**Myristoyl-CoA**

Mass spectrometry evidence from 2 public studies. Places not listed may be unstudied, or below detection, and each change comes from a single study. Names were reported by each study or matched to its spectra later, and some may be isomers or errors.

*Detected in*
HEK293 cells (Homo sapiens) — 1 study
MCF-7 cells (Homo sapiens) — 1 study
MDA-MB-231 cells (Homo sapiens) — 1 study
embryonic fibroblasts (Mus musculus) — 1 study